**Serum metabolites of Staphylococcus aureus-infected mice given PBS (negative-ion HILIC LC-MS)**

C57BL/6N mice were infected intranasally with Staphylococcus aureus and given a PBS sham treatment. Serum was collected two days after infection. This group served as the untreated infected control in a study testing triptolide, a diterpenoid from Tripterygium wilfordii, as a host-directed therapy. Polar serum extracts were profiled by hydrophilic-interaction LC-MS in negative-ion mode.

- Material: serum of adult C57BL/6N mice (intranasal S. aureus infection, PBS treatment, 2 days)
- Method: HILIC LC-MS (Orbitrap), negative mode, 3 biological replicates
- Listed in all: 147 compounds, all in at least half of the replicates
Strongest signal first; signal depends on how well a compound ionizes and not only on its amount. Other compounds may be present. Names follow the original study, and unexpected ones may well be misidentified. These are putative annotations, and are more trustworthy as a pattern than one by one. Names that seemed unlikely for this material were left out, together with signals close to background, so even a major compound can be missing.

| rank | metabolite |
| --- | --- |
| 1 | Lactic acid |
| 2 | Palmitic acid |
| 3 | Pyruvic acid |
| 4 | Linoleic acid |
| 5 | Stearic acid |
| 6 | Oleic acid |
| 7 | FA 22:6 |
| 8 | Arachidonic acid |
| 9 | Cholesterol sulfate |
| 10 | Phenol sulfate |
| 11 | 3-Methyl-2-oxovaleric acid |
| 12 | Palmitoleic acid |
| 13 | Allantoin |
| 14 | alpha-Linolenic acid |
| 15 | Hippuric acid |
| 16 | Taurine |
| 17 | 3-Methyl-2-oxobutanoic acid |
| 18 | EPA |
| 19 | Uracil |
| 20 | Myristic acid |
| 21 | PE P-16:0/22:6 |
| 22 | p-Cresol sulfate |
| 23 | Isoleucine |
| 24 | PE P-18:0/22:6 |
| 25 | FA 20:1 |
| 26 | Isethionic acid |
| 27 | PE P-16:0_20:4 |
| 28 | Pyroglutamic acid |
| 29 | Heptadecanoic acid |
| 30 | 2-Hydroxy-3-methylbutyric acid |
| 31 | Valine |
| 32 | Daidzein 4'-sulfate |
| 33 | 13-HODE |
| 34 | 3-Hydroxybutyric acid |
| 35 | Ala-Gly |
| 36 | LPE 18:2 |
| 37 | 2-Hydroxybutyric acid |
| 38 | 12,13-DiHOME |
| 39 | FA 20:2 |
| 40 | Indolelactic acid |
| 41 | Hydroxyphenyllactic acid |
| 42 | FA 22:4 |
| 43 | Hydroxyisocaproic acid |
| 44 | Pantothenic acid |
| 45 | N-Acetylneuraminic acid |
| 46 | Pentadecanoic acid |
| 47 | PE 18:1_20:4 |
| 48 | Taurocholic acid |
| 49 | Desaminotyrosine |
| 50 | Phenylacetylglycine |
| 51 | 2-Oxobutanoic acid |
| 52 | Hydrocinnamic acid |
| 53 | Myristoleic acid |
| 54 | 1,5-Anhydroglucitol |
| 55 | Taurodeoxycholic acid |
| 56 | PE 16:0_20:4 |
| 57 | Indole-3-propionic acid |
| 58 | Lauric acid |
| 59 | Thymidine |
| 60 | LPE 18:1 |
| 61 | Pseudouridine |
| 62 | Threonic acid |
| 63 | PE 18:0_22:6 |
| 64 | 9-OxoODE |
| 65 | Isovalerylglycine |
| 66 | PE P-18:0/18:1 |
| 67 | Indole-3-carboxaldehyde |
| 68 | 3-Hydroxyisovaleric acid |
| 69 | Benzoic acid |
| 70 | LPE P-18:0 |
| 71 | Gluconic acid |
| 72 | Kynurenic acid |
| 73 | Malic acid |
| 74 | Deoxycholic acid |
| 75 | Capric acid |
| 76 | alpha-Tocopherol |
| 77 | N-Acetylaspartic acid |
| 78 | Fructose |
| 79 | LPE P-18:1 |
| 80 | Glutamic acid |
| 81 | PE 18:0_22:5 |
| 82 | Caprylic acid |
| 83 | Glycolic acid |
| 84 | Deoxyuridine |
| 85 | Gly-Gly |
| 86 | myo-Inositol |
| 87 | Malonic acid |
| 88 | N-Acetylalanine |
| 89 | Tauro-beta-muricholic acid |
| 90 | Glutathione disulfide |
| 91 | Glycerophosphoethanolamine |
| 92 | Oxalic acid |
| 93 | Glucuronic acid |
| 94 | cis-Aconitic acid |
| 95 | Cysteine-glutathione disulfide |
| 96 | Glyceric acid |
| 97 | Succinic acid |
| 98 | 7-Ketolithocholic acid |
| 99 | Gly-Val |
| 100 | Acetylglycine |
| 101 | 2-Hydroxyglutaric acid |
| 102 | Orotic acid |
| 103 | 2-Oxoadipic acid |
| 104 | Ala-Glu |
| 105 | 4-Hydroxyproline |
| 106 | Asn-Val |
| 107 | Deoxycytidine |
| 108 | Hexadecanedioic acid |
| 109 | Gly-Leu |
| 110 | 4-Hydroxybenzoic acid |
| 111 | Phenylacetic acid |
| 112 | 2-Aminobutyric acid |
| 113 | Glutaric acid |
| 114 | 3,4-Dihydroxyphenylacetic acid |
| 115 | LPE 16:1 |
| 116 | Indoleacrylic acid |
| 117 | Gln-Glu |
| 118 | beta-Muricholic acid |
| 119 | Fumaric acid |
| 120 | 7-Ketodeoxycholic acid |
| 121 | Citric acid |
| 122 | Lysine |
| 123 | Sebacic acid |
| 124 | Arginine |
| 125 | Azelaic acid |
| 126 | N-Acetylglutamic acid |
| 127 | Hypoxanthine |
| 128 | Uric acid |
| 129 | LPA 16:0 |
| 130 | gamma-Glu-Phe |
| 131 | 2-Oxoglutaric acid |
| 132 | Inosine |
| 133 | Arabitol |
| 134 | Suberic acid |
| 135 | Dihydroferulic acid |
| 136 | LPI 18:1 |
| 137 | Glu-Glu |
| 138 | 1-Methylhistidine |
| 139 | p-Cresol glucuronide |
| 140 | LPA 18:0 |
| 141 | Asp-Asp |
| 142 | Asp-Gln |
| 143 | Glu-Asp |
| 144 | Gly-His |
| 145 | Biliverdin |
| 146 | Glycocholic acid |
| 147 | Xanthine |

Lactic and pyruvic acids rank near the top together with long-chain free fatty acids such as palmitic, linoleic, stearic, oleic and docosahexaenoic acids, which ionize readily as anions. Several gut microbial or host co-metabolites also appear, including phenol sulfate, p-cresol sulfate, hippuric acid and indole-3-propionic acid, and daidzein sulfate most likely comes from soy in the chow. Signal intensity depends on how well each compound ionizes, so the ranking does not give true concentrations.